## Small-molecule profile of healthy Vitis vinifera 'Malvasia Fina' leaves (1 to 164 of 328)

Leaves were taken from field-grown 'Malvasia Fina' grapevines in a Portuguese vineyard that showed no wood or leaf signs of esca over six years of inspection. The leaves were freeze-dried, extracted with methanol and surveyed by untargeted liquid chromatography–mass spectrometry against a library of authenticated standards. These vines serve as the healthy reference for esca-affected vines in the same block.

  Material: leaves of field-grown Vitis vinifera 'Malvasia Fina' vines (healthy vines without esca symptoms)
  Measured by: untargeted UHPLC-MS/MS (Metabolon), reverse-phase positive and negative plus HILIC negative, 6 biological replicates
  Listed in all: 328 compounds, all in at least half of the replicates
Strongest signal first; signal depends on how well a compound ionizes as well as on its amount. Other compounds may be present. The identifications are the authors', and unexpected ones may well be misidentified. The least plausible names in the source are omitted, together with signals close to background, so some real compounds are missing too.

1. Malic acid
2. Tartaric acid
3. Threonic acid
4. Sucrose
5. Quercetin 3-O-glucuronide
6. Erythronic acid (tentative)
7. myo-Inositol
8. Glucose
9. Glyceric acid
10. Glutamic acid
11. Fructose
12. alpha-Tocopherol
13. Ribulonic acid or Xylulonic acid or Lyxonic acid (tentative)
14. Hyperoside
15. Succinic acid
16. Choline
17. Citric acid
18. MGDG 18:3_18:3 (tentative)
19. Galactonic acid
20. Phenylalanine
21. Pheophytin a
22. Aspartic acid
23. Pheophorbide A
24. Ascorbic acid
25. PC 16:0_18:3 (tentative)
26. Carotene diol
27. Isocitric acid
28. Gentisic acid 5-glucoside
29. Isoleucine
30. DGDG 18:3_18:3
31. Pentonic acid (tentative)
32. Quinic acid
33. Phosphate
34. Rutin
35. Isocitric lactone
36. DGDG 16:0_18:3
37. Ribonic acid
38. Arabonic acid or Xylonic acid
39. Salidroside
40. Epicatechin
41. Dehydrophytosphingosine (tentative)
42. Proline
43. Betaine
44. Glutathione
45. 2,3-Dihydroxybutyric acid
46. PC 16:0_18:2
47. Pipecolic acid
48. Pyruvic acid
49. Valine
50. PC 18:3_18:3 (tentative)
51. 2,3-Dihydroxy-2-methylbutanoic acid
52. Catechin
53. Methyl phosphate
54. MGDG 18:2_18:3 (tentative)
55. PC 18:2_18:2
56. 4-Guanidinobutanoic acid
57. PC 18:2_18:3 (tentative)
58. Tryptophan
59. Leucine
60. Phosphocholine
61. Threonine
62. Shikimic acid
63. Trigonelline
64. Sulfate (tentative)
65. MGDG 16:0_18:3 (tentative)
66. Sedoheptulose
67. PE 16:0_18:2
68. Alanine
69. gamma-Tocopherol or beta-Tocopherol
70. Raffinose
71. Lysine
72. 2,4-Dihydroxybutanoic acid
73. gamma-Glu-Cys
74. Naringenin 7-O-glucoside
75. MGDG 18:2_18:2 (tentative)
76. PC 16:0_18:1
77. Procyanidin B1
78. 3-Hydroxy-3-methylglutaric acid
79. Glutamine
80. Malonic acid
81. Lariciresinol 4-O-glucoside
82. DGDG 16:0_18:2 (tentative)
83. Adenine
84. Glucuronic acid
85. Maltitol or Lactitol or Cellobiitol or Palatinitol
86. Dehydroascorbic acid
87. N-Acetylglucosamine or N-Acetylgalactosamine
88. DGDG 18:2_18:3 (tentative)
89. Glycerophosphocholine
90. O-Acetylhomoserine
91. Serine
92. Lactic acid
93. beta-Sitosterol
94. PC 18:0_18:2 (tentative)
95. PE 18:2_18:2 (tentative)
96. Hydroxytyrosol
97. SQDG 16:0_18:3
98. Gallocatechin
99. S-Methylmethionine
100. DGDG 18:2_18:2 (tentative)
101. Adenosine
102. Arginine
103. Homocitric acid
104. Phytosphingosine
105. Procyanidin B2
106. Tyrosine
107. N-Acetylthreonine
108. Carnitine
109. 2-Isopropylmalic acid
110. Gluconic acid
111. 2-Oxoglutaramic acid (tentative)
112. Digalactosylglycerol (tentative)
113. Mannitol or Sorbitol
114. PC 18:1_18:2 (tentative)
115. Asparagine
116. alpha-Tocotrienol
117. Argininic acid (tentative)
118. Glycerophosphoglycerol
119. Galactosylglycerol
120. Resveratrol
121. Methylsuccinic acid
122. Histidine
123. N-Acetylglutamic acid
124. Stachydrine
125. Phenethylamine
126. Fumaric acid
127. Nicotinamide riboside
128. MGDG 16:0_18:2 (tentative)
129. Pyroglutamine (tentative)
130. Pyridoxine
131. MGMG 18:3 (tentative)
132. Gulonic acid (tentative)
133. Glycerophosphoinositol (tentative)
134. Quercetin
135. N-Acetylproline
136. 3-Phosphoglyceric acid
137. Epigallocatechin
138. Glycerophosphoethanolamine
139. N6,N6,N6-Trimethyllysine
140. Salicylic acid
141. 5-Hydroxymethylfurfural [seen in 5 of 6]
142. N-Acetylserine
143. Galactinol
144. Maltose
145. N-Acetylarginine
146. Nicotinic acid riboside
147. Arabitol or Xylitol
148. NMN
149. 4-Hydroxycinnamic acid
150. Methionine sulfoxide
151. Nicotinamide
152. Trehalose
153. 3-Hydroxyisovaleric acid
154. Salicylate glucoside
155. 2,3-Dihydroxyisovaleric acid
156. Pyroglutamic acid
157. Kaempferol
158. Pyridoxal
159. Gentisic acid
160. Arabinose
161. 5'-Methylthioadenosine
162. Tyramine
163. Citraconic acid or Glutaconic acid
164. Glutathione disulfide

Malic and tartaric acid lead the list, and tartaric acid is a characteristic organic acid of grapevine. Sugars (sucrose, glucose, fructose) and flavonol glycosides such as quercetin 3-O-glucuronide, hyperoside and rutin also rank high. Because ranks are based on mass-spectrometric signal, compounds that ionize well may appear more abundant than they are.